**Lipids and acylcarnitines across blood, bone marrow, cerebrospinal fluid and urine of rhesus macaques during Plasmodium knowlesi infection**

Two rhesus macaques infected intravenously with Plasmodium knowlesi sporozoites were sampled over acute primary infection. The samples include capillary plasma pooled over all days, venous plasma and bone marrow aspirate plasma at five scheduled time points, and plasma, cerebrospinal fluid and urine at necropsy on day 11 or day 19. One animal received a subcurative dose of the antimalarial artemether. All were measured with a targeted kit for phosphatidylcholines, lysophosphatidylcholines and acylcarnitines by flow-injection tandem mass spectrometry.

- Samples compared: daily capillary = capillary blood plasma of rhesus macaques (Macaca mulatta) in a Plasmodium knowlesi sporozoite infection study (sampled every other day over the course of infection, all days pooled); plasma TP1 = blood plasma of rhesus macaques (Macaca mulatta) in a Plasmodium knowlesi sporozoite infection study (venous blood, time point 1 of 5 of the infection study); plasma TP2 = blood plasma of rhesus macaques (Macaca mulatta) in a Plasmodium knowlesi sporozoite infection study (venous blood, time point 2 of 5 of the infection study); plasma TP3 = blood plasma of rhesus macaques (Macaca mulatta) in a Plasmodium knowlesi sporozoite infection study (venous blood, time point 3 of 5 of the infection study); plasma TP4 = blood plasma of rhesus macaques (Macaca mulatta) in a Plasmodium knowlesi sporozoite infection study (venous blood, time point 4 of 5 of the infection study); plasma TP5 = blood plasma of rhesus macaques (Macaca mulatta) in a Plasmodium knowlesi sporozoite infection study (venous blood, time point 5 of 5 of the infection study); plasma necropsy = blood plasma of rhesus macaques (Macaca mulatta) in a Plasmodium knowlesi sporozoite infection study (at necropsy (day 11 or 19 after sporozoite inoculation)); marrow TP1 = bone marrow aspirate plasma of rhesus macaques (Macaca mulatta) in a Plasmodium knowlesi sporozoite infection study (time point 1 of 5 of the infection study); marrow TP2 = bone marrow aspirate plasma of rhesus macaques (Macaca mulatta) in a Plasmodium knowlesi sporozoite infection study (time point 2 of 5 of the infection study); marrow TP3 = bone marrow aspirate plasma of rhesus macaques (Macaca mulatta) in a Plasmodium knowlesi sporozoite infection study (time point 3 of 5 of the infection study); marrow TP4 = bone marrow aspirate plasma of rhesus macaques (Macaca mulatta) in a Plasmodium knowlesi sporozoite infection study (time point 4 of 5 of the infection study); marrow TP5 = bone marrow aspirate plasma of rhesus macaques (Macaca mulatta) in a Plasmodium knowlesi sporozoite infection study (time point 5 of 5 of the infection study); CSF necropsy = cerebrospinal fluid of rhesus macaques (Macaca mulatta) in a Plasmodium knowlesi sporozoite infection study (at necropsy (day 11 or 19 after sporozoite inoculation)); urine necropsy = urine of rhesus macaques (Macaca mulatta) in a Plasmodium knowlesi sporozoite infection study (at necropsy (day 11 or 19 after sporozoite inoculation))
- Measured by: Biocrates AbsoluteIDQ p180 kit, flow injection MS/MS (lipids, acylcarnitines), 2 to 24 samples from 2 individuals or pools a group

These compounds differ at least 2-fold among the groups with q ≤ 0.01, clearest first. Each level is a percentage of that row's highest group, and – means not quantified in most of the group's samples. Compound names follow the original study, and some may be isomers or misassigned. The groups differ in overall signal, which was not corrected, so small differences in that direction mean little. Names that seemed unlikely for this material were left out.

| compound | daily capillary | plasma TP1 | plasma TP2 | plasma TP3 | plasma TP4 | plasma TP5 | plasma necropsy | marrow TP1 | marrow TP2 | marrow TP3 | marrow TP4 | marrow TP5 | CSF necropsy | urine necropsy |
| --- | --- | --- | --- | --- | --- | --- | --- | --- | --- | --- | --- | --- | --- | --- |
| PC 36:2 | 53 | 51 | 49 | 50 | 51 | 49 | 57 | 76 | 83 | 79 | 100 | 93 | <1 | <1 |
| PC O-38:5 | 92 | 100 | 77 | 93 | 88 | 68 | 65 | 70 | 74 | 80 | 83 | 57 | <1 | <1 |
| PC 38:6 | 73 | 79 | 71 | 100 | 79 | 85 | 92 | 58 | 68 | 91 | 78 | 78 | <1 | <1 |
| PC 36:3 | 90 | 97 | 74 | 82 | 92 | 88 | 96 | 80 | 76 | 77 | 100 | 87 | <1 | <1 |
| PC 36:4 | 98 | 88 | 76 | 82 | 81 | 85 | 100 | 69 | 80 | 78 | 89 | 80 | <1 | <1 |
| PC 38:3 | 89 | 92 | 86 | 100 | 99 | 87 | 84 | 67 | 81 | 90 | 95 | 76 | <1 | <1 |
| PC O-36:5 | 89 | 100 | 73 | 90 | 80 | 65 | 59 | 70 | 72 | 77 | 79 | 55 | <1 | <1 |
| PC 34:3 | 70 | 66 | 55 | 65 | 64 | 83 | 100 | 49 | 54 | 56 | 64 | 74 | <1 | <1 |
| PC 34:2 | 51 | 48 | 47 | 48 | 49 | 48 | 56 | 70 | 80 | 76 | 96 | 100 | <1 | <1 |
| PC 38:4 | 88 | 96 | 78 | 100 | 89 | 86 | 90 | 75 | 81 | 95 | 93 | 81 | <1 | <1 |
| PC 38:5 | 82 | 81 | 75 | 100 | 87 | 92 | 97 | 58 | 70 | 85 | 85 | 79 | <1 | <1 |
| PC O-34:2 | 100 | 100 | 73 | 75 | 89 | 87 | 90 | 77 | 74 | 71 | 89 | 80 | <1 | <1 |
| PC 36:1 | 76 | 66 | 59 | 56 | 63 | 75 | 100 | 38 | 47 | 39 | 45 | 56 | <1 | <1 |
| PC 34:1 | 67 | 55 | 57 | 54 | 56 | 74 | 90 | 43 | 65 | 53 | 61 | 100 | <1 | <1 |
| PC O-36:2 | 88 | 100 | 70 | 75 | 84 | 86 | 100 | 76 | 70 | 69 | 83 | 82 | <1 | <1 |
| PC 36:5 | 88 | 61 | 72 | 77 | 78 | 72 | 100 | 44 | 72 | 66 | 76 | 62 | <1 | <1 |
| PC O-36:3 | 92 | 100 | 71 | 78 | 88 | 79 | 79 | 72 | 67 | 66 | 86 | 64 | <1 | <1 |
| PC O-34:1 | 64 | 56 | 54 | 54 | 56 | 77 | 100 | 46 | 53 | 51 | 59 | 75 | <1 | <1 |
| PC O-36:4 | 100 | 98 | 80 | 94 | 96 | 77 | 73 | 74 | 80 | 84 | 95 | 68 | <1 | <1 |
| PC 40:4 | 95 | 100 | 84 | 100 | 88 | 75 | 82 | 73 | 77 | 86 | 80 | 66 | <1 | <1 |
| PC 32:2 | 90 | 87 | 77 | 88 | 83 | 89 | 100 | 66 | 73 | 78 | 78 | 80 | <1 | <1 |
| PC O-38:4 | 93 | 100 | 80 | 92 | 91 | 74 | 77 | 73 | 76 | 78 | 84 | 65 | <1 | <1 |
| PC O-34:0 | 57 | 48 | 45 | 45 | 51 | 69 | 100 | 41 | 46 | 46 | 53 | 71 | <1 | <1 |
| PC 32:1 | 37 | 22 | 29 | 26 | 27 | 72 | 100 | 18 | 29 | 24 | 27 | 65 | <1 | <1 |
| PC 32:0 | 24 | 20 | 17 | 18 | 22 | 71 | 100 | 17 | 18 | 18 | 25 | 70 | <1 | <1 |
| PC O-32:1 | 62 | 57 | 52 | 60 | 53 | 77 | 100 | 53 | 54 | 64 | 56 | 86 | 1 | <1 |
| LPC 16:0 | 100 | 83 | 79 | 80 | 44 | 6 | 9 | 65 | 78 | 79 | 37 | 7 | <1 | <1 |
| LPC 18:2 | 100 | 97 | 50 | 57 | 23 | 5 | 7 | 61 | 49 | 54 | 18 | 7 | <1 | <1 |
| LPC 20:4 | 90 | 100 | 65 | 86 | 36 | 14 | 15 | 73 | 56 | 97 | 27 | 26 | <1 | <1 |
| CAR 2:0 | 24 | 62 | 35 | 47 | 32 | 25 | 36 | 60 | 42 | 56 | 41 | 31 | <1 | 100 |
| CAR 3:0 | 26 | 18 | 19 | 15 | 12 | 15 | 30 | 22 | 22 | 20 | 16 | 17 | <1 | 100 |
| Carnitine | 22 | 23 | 30 | 29 | 16 | 17 | 45 | 23 | 35 | 29 | 20 | 19 | <1 | 100 |
| CAR 6:0 or CAR 4:1;DC | 25 | 32 | 19 | 23 | 24 | 20 | 24 | 45 | 32 | 41 | 37 | 38 | 12 | 100 |
| CAR 14:1 | 27 | 89 | 42 | 66 | 72 | 19 | 18 | 81 | 48 | 74 | 65 | 46 | 9 | 100 |
| CAR 14:0 | 30 | 41 | 34 | 39 | 40 | 23 | 28 | 51 | 53 | 60 | 62 | 49 | 18 | 100 |
| CAR 12:0 | 37 | 49 | 33 | 43 | 47 | 28 | 27 | 57 | 47 | 63 | 54 | 51 | 24 | 100 |
| CAR 8:0 | 33 | 62 | 31 | 40 | 42 | 33 | 36 | 60 | 37 | 66 | 45 | 53 | 21 | 100 |
| CAR 10:0 | 42 | 81 | 36 | 49 | 59 | 38 | 39 | 81 | 63 | 83 | 72 | 64 | 24 | 100 |

LPC 16:0, LPC 18:2 and LPC 20:4 fall steeply in venous plasma at the fifth time point and at necropsy, and in marrow plasma at the fifth time point, while PC 32:0 and PC 32:1 peak in those same samples. Carnitine and acylcarnitines are highest in urine, whereas phosphatidylcholines are essentially not detected in cerebrospinal fluid or urine. There are only two animals, necropsied on different days and treated differently, so time-point trends mix infection stage with individual course.